N6-Methyllysine

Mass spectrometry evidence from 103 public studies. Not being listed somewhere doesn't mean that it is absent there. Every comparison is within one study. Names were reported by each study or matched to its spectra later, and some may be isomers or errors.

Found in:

• blood plasma (Homo sapiens) | 12 studies
• blood serum (Homo sapiens) | 9 studies
• blood serum (Mus musculus) | 9 studies
• liver (Mus musculus) | 7 studies
• urine (Homo sapiens) | 6 studies
• feces (Homo sapiens) | 6 studies
• feces (Mus musculus) | 4 studies
• intestinal contents (Mus musculus) | 3 studies
• saliva (Homo sapiens) | 2 studies
• breast milk (Homo sapiens) | 2 studies
• gastrocnemius muscle (Mus musculus) | 2 studies
• blood plasma (Mus musculus) | 2 studies
• brain (Mus musculus) | 2 studies
• grain (Oryza sativa) | 2 studies
• blood serum (Rattus norvegicus) | 2 studies
• leaf (Amaranthus caudatus) | 1 study
• seed (Amaranthus caudatus) | 1 study
• leaf (Amaranthus cruentus) | 1 study
• seed (Amaranthus cruentus) | 1 study
• leaf (Amaranthus hypochondriacus) | 1 study
• seed (Amaranthus hypochondriacus) | 1 study
• taproot (Beta vulgaris) | 1 study
• lung (Bos grunniens) | 1 study
• liver (Bos taurus) | 1 study
• blood plasma (Bos taurus) | 1 study
• copepodite (Calanus helgolandicus with Calanus finmarchicus) | 1 study
• skeletal muscle (Capra hircus) | 1 study
• hindgut (Cyprinus carpio) | 1 study
• hindgut (Cyprinus carpio with Aeromonas hydrophila) | 1 study
• blood serum (Gallus gallus) | 1 study
• liver (Homo sapiens) | 1 study
• colostrum (Homo sapiens) | 1 study
• HK-2 cells (Homo sapiens) | 1 study
• monocytes (Homo sapiens) | 1 study
• Ramos cells (Homo sapiens) | 1 study
• blood (Homo sapiens) | 1 study
• skin (Homo sapiens) | 1 study
• patient-derived xenograft tumor (Homo sapiens with Mus musculus) | 1 study
• breast tumor (Homo sapiens) | 1 study
• leukocytes (Homo sapiens) | 1 study
• glioblastoma xenograft (Homo sapiens with Mus musculus) | 1 study
• pancreas (Homo sapiens) | 1 study
• Panc 10.05 cells (Homo sapiens) | 1 study
• ISE6 cells (Ixodes scapularis) | 1 study
• ISE6 cells (Ixodes scapularis with Anaplasma phagocytophilum) | 1 study
• ISE6 cells (Ixodes scapularis with Borrelia burgdorferi) | 1 study
• ISE6 cells (Ixodes scapularis with Rickettsia buchneri) | 1 study
• forewing (Lycorma delicatula) | 1 study
• colon (Mus musculus) | 1 study
• MSIE cells (Mus musculus) | 1 study
• cecal contents (Mus musculus) | 1 study
• hippocampus (Mus musculus) | 1 study
• intestinal contents (Mus musculus with Escherichia coli) | 1 study
• stomach (Mus musculus) | 1 study
• lens (Mus musculus) | 1 study
• lens fiber cells (Mus musculus) | 1 study
• epididymal white adipose tissue (Mus musculus) | 1 study
• skeletal muscle (Mus musculus) | 1 study
• visceral white adipose tissue (Mus musculus) | 1 study
• prostate (Mus musculus) | 1 study
• placenta (Mus musculus) | 1 study
• fetal serum (Mus musculus) | 1 study
• quadriceps muscle (Mus musculus) | 1 study
• heart (Mus musculus) | 1 study
• striatum (Mus musculus) | 1 study
• testis (Mus musculus) | 1 study
• longissimus dorsi muscle (Ovis aries) | 1 study
• blood serum (Ovis aries) | 1 study
• feces (Rattus norvegicus) | 1 study
• liver (Rattus norvegicus) | 1 study
• cecal content (Rattus norvegicus) | 1 study
• trigeminal nucleus caudalis (Rattus norvegicus) | 1 study
• feces (Rhinolophus ferrumequinum) | 1 study
• blood serum (Sus scrofa) | 1 study
• heart (Sus scrofa) | 1 study
• mycelium (Verticillium dahliae) | 1 study
• leaf (Vitis vinifera) | 1 study

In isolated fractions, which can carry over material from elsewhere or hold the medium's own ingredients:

• MSIE cells, culture medium (Mus musculus) | 1 study

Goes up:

• leaves of field-grown Vitis vinifera 'Malvasia Fina' vines | esca chlorotic leaves vs healthy vines | 2.4-fold (n=6)
• dorsolateral prostate lobes of 24-week-old FVB mice | Hi-MYC vs wild type, both on control diet | 2.6-fold (n=6)
• dorsolateral prostate lobes of 24-week-old FVB mice | Hi-MYC vs wild type, both on high-fat diet | 3.3-fold (n=6)
• mature grains of Amaranthus caudatus | cultivar Emerald Tassels vs Coral Fountain | 2.9-fold (n=3)

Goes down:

• human blood serum | liver cirrhosis vs healthy | 1.6-fold (n=26)
• blood serum of 87-week-old female C57BL/6J mice | calorie restriction (fasted overnight) vs ad libitum feeding (not fasted) | 1.8-fold (n=8)
• mid-brain segment including basal ganglia of C57BL/6 mice | postnatal day 56 vs postnatal day 21, vehicle-treated | 1.6-fold (n=6)
• feces of female C57BL/6J mice | antibiotic treatment vs untreated | 1.8-fold (n=8)
• mature unmilled grains of Asian rice (Oryza sativa) varieties | black rice varieties vs brown rice varieties | 2-fold (n=4)
• leaves of field-grown Vitis vinifera 'Malvasia Fina' vines | esca scorched vs chlorotic leaves | 2.2-fold (n=6)